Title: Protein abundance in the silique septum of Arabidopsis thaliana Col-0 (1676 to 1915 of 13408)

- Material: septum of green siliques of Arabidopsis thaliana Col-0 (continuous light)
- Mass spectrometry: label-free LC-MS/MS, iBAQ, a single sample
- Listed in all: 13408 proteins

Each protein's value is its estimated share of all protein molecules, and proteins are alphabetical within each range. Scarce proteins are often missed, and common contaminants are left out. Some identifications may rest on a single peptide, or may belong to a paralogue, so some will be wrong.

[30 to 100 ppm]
gene,protein
4CLL7,4-coumarate--CoA ligase-like 7
AAE15,"Long-chain-fatty-acid--[acyl-carrier-protein] ligase AEE15, chloroplastic"
AAE7,"Acetate/butyrate--CoA ligase AAE7, peroxisomal"
ABC1K7,"Protein ACTIVITY OF BC1 COMPLEX KINASE 7, chloroplastic"
ABCC4,ABC transporter C family member 4
ACD32.1,
ACLB-1,ATP-citrate synthase beta chain protein 1
AKR2A,Ankyrin repeat domain-containing protein 2A
AKR4C10,Aldo-keto reductase family 4 member C10
ALATS,Alanine--tRNA ligase
ALDH3H1,Aldehyde dehydrogenase family 3 member H1
ALPHAC-AD,AP-2 complex subunit alpha-2
APS2,ATP sulfurylase 2
APT1,"Adenine phosphoribosyltransferase 1, chloroplastic"
ASNAP2,Alpha-soluble NSF attachment protein 2
At1g02475,Polyketide cyclase/dehydrase and lipid transport superfamily protein
At1g11360,UspA domain-containing protein
At1g12010,1-aminocyclopropane-1-carboxylate oxidase 3
At1g18070,T10F20.8 protein
At1g19130,RmlC-like jelly roll fold protein
At1g20880,RNA-binding (RRM/RBD/RNP motifs) family protein
At1g29380,Carbohydrate-binding X8 domain superfamily protein
At1g29470,Probable methyltransferase PMT24
At1g30630,Coatomer subunit epsilon-1
At1g47980,Desiccation-like protein
At1g56580,(thale cress) hypothetical protein
At1g65985,Uncharacterized protein At1g65985
At1g67350,At1g67350
At1g72550,"Phenylalanine--tRNA ligase beta subunit, cytoplasmic"
At2g03505,At2g03505
At2g14880,DM2 domain-containing protein
At2g20690,Riboflavin synthase
At2g37470,Histone H2B.4
At2g39080,Uncharacterized protein At2g39080
At2g42690,Phospholipase A1-IIdelta
At2g44790,Uclacyanin-2
At3g02880,Probable inactive receptor kinase At3g02880
At3g07470,DUF538 family protein
At3g08740,Elongation factor P (EF-P) family protein
At3g20670,Probable histone H2A.2
At3g28270,UPF0496 protein At3g28270
At3g50780,BTB/POZ domain-containing protein At3g50780
At3g53950,Aldehyde oxidase GLOX
At3g57890,TBCC domain-containing protein 1
At3g60340,Palmitoyl-protein thioesterase 1
At3g60810,(thale cress) hypothetical protein
At3g62110,AT3g62110
At3g62560,small monomeric GTPase
At4g10480,Nascent polypeptide-associated complex subunit alpha-like protein 4
AT4G10750,
At4g14100,Uncharacterized protein At4g14100
At4g15620,CASP-like protein 1E2
At4g20840,Berberine bridge enzyme-like 21
At4g23680,Bet v I/Major latex protein domain-containing protein
At4g27585,Band 7 domain-containing protein
AT4G29260,
At4g36945,PI-PLC X domain-containing protein At5g67130
At5g03660,Uncharacterized protein
AT5G03880,
At5g04830,(thale cress) hypothetical protein
AT5G05520,
At5g11810,Uncharacterized protein
At5g12940,Leucine-rich repeat-containing N-terminal plant-type domain-containing protein
At5g16590,Probable inactive receptor kinase At5g16590
At5g18800,NADH dehydrogenase [ubiquinone] 1 alpha subcomplex subunit 8-B
At5g19860,Uncharacterized protein
At5g20160,H/ACA ribonucleoprotein complex subunit 2
At5g20970,HSP20-like chaperones superfamily protein
At5g24710,Uncharacterized protein At5g24710
At5g25770,Alpha/beta-Hydrolases superfamily protein
AT5G36210,
At5g43830,DUF3700 domain-containing protein
At5g45670,GDSL esterase/lipase At5g45670
AT5G47860,
At5g48020,2-oxoglutarate (2OG) and Fe(II)-dependent oxygenase superfamily protein
At5g49555,Pyridine nucleotide-disulfide oxidoreductase domain-containing protein 2
At5g58090,"Glucan endo-1,3-beta-glucosidase 6"
BAM2,"Beta-amylase 2, chloroplastic"
BCE2,"Lipoamide acyltransferase component of branched-chain alpha-keto acid dehydrogenase complex, mitochondrial"
BETAB-AD,Beta-adaptin-like protein B
BGAL10,Beta-galactosidase 10
BXL6,Probable beta-D-xylosidase 6
CAD4,Cinnamyl alcohol dehydrogenase 4
CLPB3,"Chaperone protein ClpB3, chloroplastic"
clpP1,Chloroplastic ATP-dependent Clp protease proteolytic subunit 1
CLPR4,"ATP-dependent Clp protease proteolytic subunit-related protein 4, chloroplastic"
CLPT2,"ATP-dependent Clp protease ATP-binding subunit CLPT2, chloroplastic"
CORI3,Cystine lyase CORI3
CPN60B3,"Chaperonin 60 subunit beta 3, chloroplastic"
CSY3,"Citrate synthase 3, peroxisomal"
CTF2B,
CuAOzeta,"Amine oxidase [copper-containing] zeta, peroxisomal"
CWINV1,"Beta-fructofuranosidase, insoluble isoenzyme CWINV1"
CYOP,Probable cytosolic oligopeptidase A
CYS5,Cysteine proteinase inhibitor 5
DDI1,Protein DNA-DAMAGE INDUCIBLE 1
DHAD,"Dihydroxy-acid dehydratase, chloroplastic"
DPE1,"4-alpha-glucanotransferase DPE1, chloroplastic/amyloplastic"
DSEL,Phospholipase A1-IIgamma
ECHIA,"Probable enoyl-CoA hydratase 1, peroxisomal"
ENDO1,Endonuclease 1
ENODL1,Early nodulin-like protein 1
ENODL17,Early nodulin-like protein 17
ERF1-2,Eukaryotic peptide chain release factor subunit 1-2
EXO,Protein EXORDIUM
EXPA4,Expansin-A4
EXPA6,Expansin-A6
FAX3,"Protein FATTY ACID EXPORT 3, chloroplastic"
FER3,"Ferritin-3, chloroplastic"
FKBP17-2,"Peptidyl-prolyl cis-trans isomerase FKBP17-2, chloroplastic"
FLA16,Fasciclin-like arabinogalactan protein 16
FOLD1,"Bifunctional protein FolD 1, mitochondrial"
FTSH8,"ATP-dependent zinc metalloprotease FTSH 8, chloroplastic"
FTSZ2-2,"Cell division protein FtsZ homolog 2-2, chloroplastic"
FUC95A,Alpha-L-fucosidase 2
FYPP3,Phytochrome-associated serine/threonine-protein phosphatase 3
G6PD6,"Glucose-6-phosphate 1-dehydrogenase 6, cytoplasmic"
GC1,"Epimerase family protein SDR39U1 homolog, chloroplastic"
GGCT2;3,Gamma-glutamylcyclotransferase 2-3
GH3.3,Indole-3-acetic acid-amido synthetase GH3.3
GLTP1,Glycolipid transfer protein 1
GLU2,"Ferredoxin-dependent glutamate synthase 2, chloroplastic"
GRF5,14-3-3-like protein GF14 upsilon
GRXS17,Monothiol glutaredoxin-S17
GSTZ1,Glutathione S-transferase Z1
GWD1,"Alpha-glucan water dikinase 1, chloroplastic"
HGO,"Homogentisate 1,2-dioxygenase"
HMGB3,High mobility group B protein 3
HON4,
HPD,4-hydroxyphenylpyruvate dioxygenase
IDH6,"Isocitrate dehydrogenase [NAD] catalytic subunit 6, mitochondrial"
IGPS,"Indole-3-glycerol phosphate synthase, chloroplastic"
ILL2,IAA-amino acid hydrolase ILR1-like 2
IMDH3,"3-isopropylmalate dehydrogenase 3, chloroplastic"
ISPF,"2-C-methyl-D-erythritol 2,4-cyclodiphosphate synthase, chloroplastic"
ISU1,Iron-sulfur cluster assembly protein 1
JAL23,Jacalin-related lectin 23
KDSA1,2-dehydro-3-deoxyphosphooctonate aldolase 1
KTI5,Kunitz trypsin inhibitor 5
LCR24,Defensin-like protein 163
MCCA,"Methylcrotonoyl-CoA carboxylase subunit alpha, mitochondrial"
MDAR4,"Monodehydroascorbate reductase 4, peroxisomal"
MES3,Methylesterase 3
MIC60,"MICOS complex subunit MIC60, mitochondrial"
MLP43,MLP-like protein 43
MOCS2,Molybdopterin synthase catalytic subunit
MPC3,Mitochondrial pyruvate carrier 3
NAGLU,Alpha-N-acetylglucosaminidase
ND1,NADH-ubiquinone oxidoreductase chain 1
NFYC9,Nuclear transcription factor Y subunit C-9
NIR1,"Ferredoxin--nitrite reductase, chloroplastic"
NLP2,"Deaminated glutathione amidase, chloroplastic/cytosolic"
NSF,Vesicle-fusing ATPase
NTR1,"Thioredoxin reductase 1, mitochondrial"
OEP37,"Outer envelope pore protein 37, chloroplastic"
OOP,"Organellar oligopeptidase A, chloroplastic/mitochondrial"
OST1B,Dolichyl-diphosphooligosaccharide--protein glycosyltransferase subunit 1B
PAP29,Probable inactive purple acid phosphatase 29
PCNA,Proliferating cellular nuclear antigen 1
PDIL5-2,Protein disulfide-isomerase 5-2
PELPK1,Protein PELPK1
PETs,"Polyprotein of EF-Ts, chloroplastic"
PGD1,"6-phosphogluconate dehydrogenase, decarboxylating 1, chloroplastic"
PGMP,"Phosphoglucomutase, chloroplastic"
PHOS32,Universal stress protein PHOS32
PLP3,Patatin-like protein 3
PMAT1,Phenolic glucoside malonyltransferase 1
PMD2,Peroxisomal and mitochondrial division factor 2
PME15,Probable pectinesterase 15
PME61,Probable pectinesterase/pectinesterase inhibitor 61
PP2AA2,Serine/threonine-protein phosphatase 2A 65 kDa regulatory subunit A beta isoform
PRA1B2,PRA1 family protein B2
PSBR,"Photosystem II 10 kDa polypeptide, chloroplastic"
PSL5,"Probable glucan 1,3-alpha-glucosidase"
PSRP2,Small ribosomal subunit protein cS22
PXM16,"Insulin-degrading enzyme-like 1, peroxisomal"
PYD2,Dihydropyrimidinase
RABA4A,Ras-related protein RABA4a
RABB1B,Ras-related protein RABB1b
RABF1,Ras-related protein RABF1
RANBP1B,Ran-binding protein 1 homolog b
RANBP1C,Ran-binding protein 1 homolog c
RBG8,Glycine-rich RNA-binding protein 8
RER2,"Protein RETICULATA-RELATED 2, chloroplastic"
RGP1,UDP-arabinopyranose mutase 1
RH11,DEAD-box ATP-dependent RNA helicase 11
RLP51,Receptor-like protein 51
RPL18B,Large ribosomal subunit protein eL18y
rpl20,Large ribosomal subunit protein bL20c
RPL21,Large ribosomal subunit protein bL21c
RPL24B,Large ribosomal subunit protein eL24y
RPL27AC,Large ribosomal subunit protein uL15x
RPL31B,Large ribosomal subunit protein eL31y
RPL4,Large ribosomal subunit protein uL4c
RPN7,26S proteasome non-ATPase regulatory subunit 6 homolog
RPN8A,26S proteasome non-ATPase regulatory subunit 7 homolog A
RPS12C,Small ribosomal subunit protein eS12y
rps18,Small ribosomal subunit protein bS18c
RPS20,Small ribosomal subunit protein bS20c
RPS29A,Small ribosomal subunit protein uS14z/uS14y/uS14x
RPS3A,Small ribosomal subunit protein uS3z
RPS7B,Small ribosomal subunit protein eS7y
SAP130A,
SCPL29,Serine carboxypeptidase-like 29
SCPL45,Serine carboxypeptidase-like 45
SDR1,(+)-neomenthol dehydrogenase
SEC31B,Protein transport protein SEC31 homolog B
SGPP,Haloacid dehalogenase-like hydrolase domain-containing protein Sgpp
SHM3,"Serine hydroxymethyltransferase 3, chloroplastic"
SIP1-1,Aquaporin SIP1-1
SMB,
SOUL-1,
SPH5,S-protein homolog 5
SRC2,Protein SRC2 homolog
SS1,"Starch synthase 1, chloroplastic/amyloplastic"
SUC2,Sucrose transport protein SUC2
SUFE1,"SufE-like protein 1, chloroplastic/mitochondrial"
SYNC1,"Asparagine--tRNA ligase, cytoplasmic 1"
SYNC2,"Asparagine--tRNA ligase, cytoplasmic 2"
TAAC,"Thylakoid ADP,ATP carrier protein, chloroplastic"
TAT,Tyrosine aminotransferase
TBL41,Protein trichome birefringence-like 41
TIF4A-2,Eukaryotic initiation factor 4A-2
TMN1,Transmembrane 9 superfamily member 1
TMN3,Transmembrane 9 superfamily member 3
U2AF35A,Splicing factor U2af small subunit A
UBC30,Ubiquitin-conjugating enzyme E2 30
UBP6,Ubiquitin carboxyl-terminal hydrolase 6
UEV1D,Ubiquitin-conjugating enzyme E2 variant 1D
UGT76E12,Flavonol 3-O-glucosyltransferase UGT76E12
UVR8,Ultraviolet-B receptor UVR8
VDE1,"Violaxanthin de-epoxidase, chloroplastic"
VHA-G2,V-type proton ATPase subunit G2
VLN2,Villin-2
VPS32.2,Vacuolar protein sorting-associated protein 32 homolog 2
VTC4,Inositol-phosphate phosphatase
WDR5A,COMPASS-like H3K4 histone methylase component WDR5A
WPP2,WPP domain-containing protein 2
XTH3,Xyloglucan endotransglucosylase/hydrolase protein 3
Y14,RNA-binding protein Y14